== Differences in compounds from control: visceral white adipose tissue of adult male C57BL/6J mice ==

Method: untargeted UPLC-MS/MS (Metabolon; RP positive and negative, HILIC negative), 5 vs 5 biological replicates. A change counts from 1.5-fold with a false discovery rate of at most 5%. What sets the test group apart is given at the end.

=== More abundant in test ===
compound	factor	q
DG 30:1	57×	7e-05
Lauric acid	40×	2e-08
FA 12:1	12×	3e-05
Cer 32:1;O2	11×	4e-05
Dodecanedioic acid	9.3×	0.0005
PC 14:0_20:4	7.5×	0.01
CAR 12:0	7.3×	0.01
Myristic acid	7×	7e-05
SM 18:1;O2/14:0 or SM 16:1;O2/16:0	6.6×	4e-05
PC 14:0_16:0	6.6×	0.004
Capric acid	5.7×	0.0001
MG 14:0	4.6×	0.02
FA 14:1	4.1×	0.0002
3-Hydroxydodecanoic acid	4×	0.0004
3-Hydroxyoctanoic acid	3.8×	0.002
DG 14:0_18:1 or DG 16:0_16:1	3.8×	0.006
2-Oxoglutaric acid	3.6×	0.01
3-Hydroxydecanoic acid	3.3×	0.001
DG 32:1	3.1×	0.03
DG 14:0_18:2	2.9×	0.01
3-Hydroxybutyric acid	2.8×	0.003
2-Hydroxyglutaric acid	2.7×	0.001
CAR 6:0;OH	2.5×	0.002
Palmitoleoyl ethanolamide	2.3×	0.01
Cer 18:2;O2/16:0	2.2×	0.03
Tetradecanedioic acid	2.1×	0.03
Sedoheptulose 7-phosphate	1.9×	0.03
Glutamic acid	1.8×	0.01
PC 18:0_20:4	1.8×	0.006
LPE 20:4	1.8×	0.05
CAR 4:0;OH	1.6×	0.03

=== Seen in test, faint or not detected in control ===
molecule	replicates_detected
SM 32:2;O2	5/5
SM 18:0;O2/14:0	5/5

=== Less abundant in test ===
molecule	factor	q
DG 18:2_18:2	8.9×	0.0001
Trimethylamine N-oxide	6.9×	0.01
DG 18:2_18:3	6.7×	0.0002
DG 18:2_22:6	4.5×	0.008
PC 18:2_18:3	3.2×	0.006
PG 18:1_18:2	3.1×	0.04
DG 18:1_18:2	3×	0.002
PE 18:2_18:2	2.8×	0.02
Tartaric acid	2.7×	0.02
Homocitrulline	2.7×	0.02
PE 18:1_22:6	2.5×	0.006
delta-Tocopherol	2.4×	0.03
DG 16:1_18:2	2.4×	0.04
CAR 4:0	2.3×	0.01
PE P-18:0/18:2	2.3×	0.03
PE P-16:0/18:1	2.2×	0.01
DG 18:2_20:4	2.2×	0.04
PC 18:2_18:2	2.2×	0.008
CAR 3:0	2.2×	0.01
Guanidinoethyl sulfonate	2×	0.03
CAR 18:1;OH	1.9×	0.05
gamma-Tocopherol or beta-Tocopherol	1.9×	0.05
3-Hydroxyisobutyric acid	1.9×	0.04
DG 16:0_18:2	1.9×	0.03
1,5-Anhydroglucitol	1.9×	0.01
SM 37:1;O2	1.8×	0.03

The two groups: high-fat diet vs standard diet, NQO1 transgenic. Adult male C57BL/6J mice carrying a rat NQO1 transgene under the CMV promoter were fed a purified high-fat diet or a standard grain-based chow. Visceral white adipose tissue was collected after a fasting-and-refeeding protocol. NQO1 is an Nrf2-induced flavoenzyme that reduces quinones and regenerates NAD+. Metabolites were surveyed by untargeted liquid chromatography–tandem mass spectrometry.

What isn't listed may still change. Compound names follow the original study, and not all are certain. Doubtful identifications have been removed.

Medium-chain and myristoyl lipids rise most on the high-fat diet. These include lauric acid, its unsaturated and dicarboxylic forms, 3-hydroxy medium-chain fatty acids, and diacylglycerols and phospholipids with 14:0 chains. Most diacylglycerols and phospholipids carrying 18:2 and 18:3 chains without a 14:0 partner fall, as do tocopherols and trimethylamine N-oxide, a pattern that largely tracks the composition of the diets.